**ST 27:2;O**

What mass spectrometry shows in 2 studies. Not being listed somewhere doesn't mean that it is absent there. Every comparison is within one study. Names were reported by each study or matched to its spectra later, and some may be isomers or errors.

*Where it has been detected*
brain (Mus musculus): 1 study
eye (Mus musculus): 1 study
feces (Mus musculus): 1 study

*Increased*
HSV-1 infection (18 h) vs mock — GM-CSF bone marrow-derived dendritic cells from C57BL/6J mice — 2.7x (n=5)